## Pheophorbide A

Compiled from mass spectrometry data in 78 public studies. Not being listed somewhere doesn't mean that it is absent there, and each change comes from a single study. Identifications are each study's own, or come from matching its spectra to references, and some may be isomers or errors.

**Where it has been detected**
feces (Homo sapiens) [12 studies]
feces (Mus musculus) [10 studies]
rumen fluid (Bos taurus) [4 studies]
leaf (Arabidopsis thaliana) [3 studies]
leaf (Camellia sinensis) [2 studies]
cultured cells (Chlorella sp.) [2 studies]
cultured cells (Microcystis aeruginosa) [2 studies]
grain (Oryza sativa) [2 studies]
leaf (Amaranthus caudatus) [1 study]
leaf (Amaranthus cruentus) [1 study]
leaf (Amaranthus hypochondriacus) [1 study]
leaf (Arabidopsis thaliana with Botrytis cinerea) [1 study]
whole plant (Arabidopsis thaliana) [1 study]
leaf (Arabidopsis thaliana with Pseudomonas syringae) [1 study]
seedling (Arabidopsis thaliana) [1 study]
cultured cells (Auxenochlorella pyrenoidosa) [1 study]
rumen fluid (Bos grunniens) [1 study]
rectal contents (Bos taurus) [1 study]
feces (Bos taurus) [1 study]
leaf (Bougainvillea spectabilis) [1 study]
tea infusion (Camellia sinensis) [1 study]
inflorescence (Cannabis sativa) [1 study]
rumen fluid (Capra hircus) [1 study]
feces (Capra hircus) [1 study]
leaf (Chimonobambusa quadrangularis) [1 study]
cultured cells (Chlamydomonas reinhardtii) [1 study]
pistil (Clematis) [1 study]
whole plant (Cremastra appendiculata) [1 study]
bulbil (Dioscorea polystachya) [1 study]
feces (Felis catus) [1 study]
leaf (Glycine max) [1 study]
leaf (Kandelia obovata) [1 study]
shoot (Lavandula angustifolia) [1 study]
flower bud (Malus domestica) [1 study]
feces (Mus musculus with Limosilactobacillus fermentum) [1 study]
feces (Mus musculus with Saccharomyces boulardii) [1 study]
cecal contents (Mus musculus) [1 study]
leaf (Nicotiana benthamiana) [1 study]
leaf (Nicotiana tabacum with Bacillus velezensis) [1 study]
cultured cells (Nostoc sp.) [1 study]
leaf (Oryza sativa) [1 study]
seed (Oryza sativa) [1 study]
rumen fluid (Ovis aries) [1 study]
colonic contents (Ovis aries) [1 study]
leaf (Piper sarmentosum) [1 study]
flower (Piper sarmentosum) [1 study]
fruit (Piper sarmentosum) [1 study]
stem (Piper sarmentosum) [1 study]
leaf (Plantago lanceolata) [1 study]
leaf (Populus deltoides) [1 study]
phloem (Populus deltoides) [1 study]
cultured cells (Raphidocelis subcapitata) [1 study]
flower (Salix songarica) [1 study]
leaf (Salix songarica) [1 study]
shoot (Secale cereale) [1 study]
cultured cells (Tetraselmis chuii) [1 study]
leaf (Vitis vinifera) [1 study]
pasture forage (microbial community) [1 study]
fermented vegetable (microbial community with Brassica napus with Allium chrysanthum) [1 study]
rhizosphere soil (microbial community with Arachis hypogaea) [1 study]

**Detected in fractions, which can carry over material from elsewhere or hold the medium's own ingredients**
flower, culture medium (Dendrobium officinale) [1 study]

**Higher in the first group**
sertraline 1960 µg/L (24 h) vs DMSO solvent control, in cultured cells of the green microalga Raphidocelis subcapitata: 1.9x (n=5)
black rice varieties vs brown rice varieties, in mature unmilled grains of Asian rice (Oryza sativa) varieties: 6.7x (n=4)
black rice varieties vs red rice varieties, in mature unmilled grains of Asian rice (Oryza sativa) varieties: 5.6x (n=24)
hd4 mutant vs wild type, in dehusked grain of Hassawi red rice (Oryza sativa): 13x (n=3)
multiplex Hd2/Hd4/Hd5/GS3/GN1a/Sd1 mutant vs wild type, in dehusked grain of Hassawi red rice (Oryza sativa): 8.9x (n=3)
peanut-oilseed rape rotation vs peanut monoculture, in rhizosphere soil of field-grown peanut (Arachis hypogaea) plants at flowering in a long-term cropping experiment: 8.1x (n=7)
ahp2,3,5 triple mutant vs wild type, without NaCl, in whole 11-day-old Arabidopsis thaliana seedlings grown on agar plates: 2.2x (n=5)
ahp2,3,5 triple mutant vs wild type, both 200 mM NaCl for 24 h, in whole 11-day-old Arabidopsis thaliana seedlings grown on agar plates: 5.9x (n=5)
arr1,10,12 triple mutant vs wild type, both 200 mM NaCl for 24 h, in whole 11-day-old Arabidopsis thaliana seedlings grown on agar plates: 4x (n=5)

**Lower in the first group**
expansion stage (115 days) vs initiation stage (70 days), in bulbils of field-grown Tiegun yam (Dioscorea polystachya): 1.9x (n=6)
maturation stage (about 175-180 days) vs expansion stage (115 days), in bulbils of field-grown Tiegun yam (Dioscorea polystachya): 1.8x (n=6)
P. syringae infection 12 h vs 0 h, Col-0, in rosette leaves of four-week-old Arabidopsis thaliana plants: 1.9x (n=6)
esca scorched leaves vs healthy vines, in leaves of field-grown Vitis vinifera 'Malvasia Fina' vines: 1.6x (n=6)
high-protein low-oil substitution line vs Suinong14, in roots of Glycine max plants at 85 days: 11x (n=6)
14 vs 10 days after flowering, cultivar 9311, in developing grains of field-grown Oryza sativa: 8.1x (n=4)
14 vs 10 days after flowering, cultivar Nipponbare, in developing grains of field-grown Oryza sativa: 3.7x (n=4)
28 vs 14 days after flowering, cultivar Nipponbare, in developing grains of field-grown Oryza sativa: 4.1x (n=4)
14 vs 10 days after flowering, cultivar Nongken 58, in developing grains of field-grown Oryza sativa: 2.1x (n=4); this study has 2 more such comparisons

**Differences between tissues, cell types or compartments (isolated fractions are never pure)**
flower vs leaf, both from Shihezi, in Salix songarica: 7.8x lower (n=3)